# Oat groat metabolites at 200 versus 0 kg N/ha applied nitrogen, Lydbury North 2014

Groats of four winter oat cultivars from a 2014 field trial at Lydbury North, Shropshire, were compared between plots given 200 kg N/ha of ammonium nitrate and plots given none. The sandy loam soil there held about 96 kg N/ha of residual nitrogen. Extracts were profiled by reverse-phase UHPLC-MS in negative mode.

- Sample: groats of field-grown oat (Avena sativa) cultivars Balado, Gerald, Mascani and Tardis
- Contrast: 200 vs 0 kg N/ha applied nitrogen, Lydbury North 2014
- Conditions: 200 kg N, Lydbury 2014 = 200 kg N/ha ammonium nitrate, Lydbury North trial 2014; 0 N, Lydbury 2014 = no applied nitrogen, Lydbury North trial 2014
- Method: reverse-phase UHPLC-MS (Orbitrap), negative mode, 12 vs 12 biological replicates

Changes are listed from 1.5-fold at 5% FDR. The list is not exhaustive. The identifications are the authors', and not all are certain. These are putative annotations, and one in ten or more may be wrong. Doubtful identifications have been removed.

Of 47 compounds compared, 3 were higher and 4 lower in “200 kg N, Lydbury 2014” than in “0 N, Lydbury 2014”.

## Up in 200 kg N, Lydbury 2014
- Tryptophan	7×, 12/12 agree
- LPE 18:2	2.9×, 12/12 agree
- LPC 16:0	2.7×, 12/12 agree

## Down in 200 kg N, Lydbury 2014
- Avenanthramide G	5.3×, 12/12 agree
- Avenanthramide B or Avenanthramide H (tentative)	3.9×, 12/12 agree
- Isoorientin	2.8×, 12/12 agree
- Avenanthramide B	1.6×, 10/12 agree

Tryptophan shows the largest increase, with lysophospholipids also higher, while avenanthramides and the flavone glycoside isoorientin are lower under fertiliser.